Ile-Gln

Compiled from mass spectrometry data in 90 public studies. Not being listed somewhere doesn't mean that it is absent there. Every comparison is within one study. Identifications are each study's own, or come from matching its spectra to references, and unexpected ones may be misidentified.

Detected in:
feces (Mus musculus) [10 studies]
feces (Homo sapiens) [7 studies]
cecal contents (Mus musculus) [3 studies]
colon contents (Mus musculus) [3 studies]
cecal contents (Gallus gallus) [2 studies]
saliva (Homo sapiens) [2 studies]
intestinal contents (Larimichthys crocea) [2 studies]
tumor-associated macrophages (Mus musculus) [2 studies]
blood serum (Mus musculus) [2 studies]
liver (Mus musculus) [2 studies]
intestinal contents (Acrossocheilus fasciatus) [1 study]
salivary gland (Aedes aegypti) [1 study]
cultured cells (Alexandrium pacificum) [1 study]
hindgut (Apis mellifera) [1 study]
abdomen (Apis mellifera) [1 study]
whole plant (Arabidopsis thaliana) [1 study]
leaf (Arabidopsis thaliana) [1 study]
leaf (Arabidopsis thaliana with Pseudomonas syringae) [1 study]
fruiting body (Auricularia heimuer) [1 study]
coelomic fluid (Azumapecten farreri) [1 study]
whole larva (Bombyx mori) [1 study]
jejunal contents (Bos taurus) [1 study]
skeletal muscle (Capra hircus) [1 study]
antler tip mesenchyme (Cervus nippon) [1 study]
seed (Chenopodium album) [1 study]
seed (Chenopodium formosanum) [1 study]
seed (Chenopodium quinoa) [1 study]
cultured cells (Chlorella) [1 study]
pistil (Clematis) [1 study]
intestinal contents (Cyprinus carpio) [1 study]
cecum (Gallus gallus) [1 study]
subcutaneous adipose tissue (Gallus gallus domesticus) [1 study]
leaf (Glycine max) [1 study]
root (Glycine max) [1 study]
seed (Glycine max) [1 study]
stem (Glycine max) [1 study]
cultured cells (Hannaella zeae) [1 study]
HONE-1 cells (Homo sapiens) [1 study]
myometrium (Homo sapiens) [1 study]
HEK293 cells (Homo sapiens) [1 study]
diabetic foot ulcer (Homo sapiens with Staphylococcus aureus) [1 study]
left atrial appendage (Homo sapiens) [1 study]
skin fibroblasts (Homo sapiens) [1 study]
semen (Homo sapiens) [1 study]
cultured cells (Klebsiella pneumoniae) [1 study]
intestinal contents (Micropterus salmoides) [1 study]
heart (Mus musculus) [1 study]
heart left ventricle (Mus musculus) [1 study]
hepatocellular carcinoma (Mus musculus) [1 study]
colon (Mus musculus) [1 study]
intestine (Mus musculus) [1 study]
intestinal contents (Mus musculus) [1 study]
CD4+ T cells (Mus musculus) [1 study]
NIH-3T3 cells (Mus musculus) [1 study]
longissimus dorsi muscle (Oryctolagus cuniculus) [1 study]
leaf (Populus deltoides) [1 study]
phloem (Populus deltoides) [1 study]
colon (Rattus norvegicus) [1 study]
feces (Rattus norvegicus) [1 study]
midgut (Sesamia inferens) [1 study]
leaf (Solanum lycopersicum) [1 study]
fruit (Solanum lycopersicum) [1 study]
biceps femoris muscle (Sus scrofa) [1 study]
mycelium (Verticillium dahliae) [1 study]
cane (Vitis vinifera) [1 study]
facial skin (microbial community with Mus musculus) [1 study]
fermented vegetable (microbial community with Brassica napus with Allium chrysanthum) [1 study]

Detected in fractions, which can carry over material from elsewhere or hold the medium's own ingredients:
cultured cells, culture medium (Akkermansia muciniphila) [1 study]
cell suspension culture, soluble fraction (Arabidopsis thaliana) [1 study]
cultured cells, culture medium (Enterococcus faecium) [1 study]
Caco-2 cells, culture medium (Homo sapiens) [1 study]
cultured cells, culture medium (Lacticaseibacillus rhamnosus) [1 study]

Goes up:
high-fat diet vs normal chow, both under normal light/dark cycle, in cecal contents of male C57BL/6J mice: 7.9-fold (n=6)
fermentation day 5 vs day 0, in Huang Suan fermented vegetable made from young rapeseed pods and Allium chrysanthum: 5.8-fold (n=3)
fermentation day 10 vs day 0, in Huang Suan fermented vegetable made from young rapeseed pods and Allium chrysanthum: 6.5-fold (n=3)
fermentation day 15 vs day 0, in Huang Suan fermented vegetable made from young rapeseed pods and Allium chrysanthum: 5.4-fold (n=3)
fermentation day 20 vs day 0, in Huang Suan fermented vegetable made from young rapeseed pods and Allium chrysanthum: 7.7-fold (n=3)

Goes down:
post-cholecystectomy diarrhea vs healthy, in human stool: 1.9-fold (n=17)
cefaclor exposure vs no antibiotic, in feces of male C57BL/6J mice: 1.7-fold (n=10)